Title: Intracellular metabolites of Saccharomyces cerevisiae at growth rates of 0.2/h and 0.1/h under sulphate limitation

Yeast strain FY1679 was grown in sulphate-limited chemostats at dilution rates of 0.2 and 0.1 per hour, with all other nutrients in excess; in a chemostat the dilution rate sets the growth rate. Intracellular metabolites from the two steady states were profiled by gas chromatography-mass spectrometry.

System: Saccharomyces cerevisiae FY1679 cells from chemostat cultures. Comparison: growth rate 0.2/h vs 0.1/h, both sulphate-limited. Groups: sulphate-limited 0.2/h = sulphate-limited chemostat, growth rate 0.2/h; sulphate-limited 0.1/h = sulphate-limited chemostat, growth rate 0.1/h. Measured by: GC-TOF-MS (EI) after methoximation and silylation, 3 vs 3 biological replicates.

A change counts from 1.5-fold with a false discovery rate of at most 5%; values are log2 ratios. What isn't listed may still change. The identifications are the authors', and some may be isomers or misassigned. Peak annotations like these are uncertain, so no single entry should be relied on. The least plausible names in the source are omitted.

Of 18 compounds compared, 4 were higher and 5 lower in “sulphate-limited 0.2/h” than in “sulphate-limited 0.1/h”.

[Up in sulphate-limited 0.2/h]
{"name": "myo-Inositol", "log2_fold_change": "+2.5", "same_direction_in": "3/3", "q": 0.0001}
{"name": "Succinic acid", "log2_fold_change": "+1.1", "same_direction_in": "3/3", "q": 0.001}
{"name": "Malic acid", "log2_fold_change": "+0.9", "same_direction_in": "3/3", "q": 0.01}
{"name": "Adenine", "log2_fold_change": "+0.8", "same_direction_in": "3/3", "q": 0.005}

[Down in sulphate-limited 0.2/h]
{"molecule": "Trehalose", "log2_fold_change": -3.7, "same_direction_in": "3/3", "q": "2e-06"}
{"molecule": "Glucose", "log2_fold_change": -2.2, "same_direction_in": "3/3", "q": 0.0003}
{"molecule": "Glyceric acid", "log2_fold_change": -1.1, "same_direction_in": "3/3", "q": 0.01}
{"molecule": "Aspartic acid", "log2_fold_change": -0.8, "same_direction_in": "3/3", "q": 0.01}
{"molecule": "Lysine", "log2_fold_change": -0.8, "same_direction_in": "3/3", "q": 0.03}

The faster-growing cells hold much less trehalose and glucose, consistent with lower carbohydrate storage as growth accelerates. Myo-inositol rises most strongly, along with the TCA cycle acids succinic and malic acid.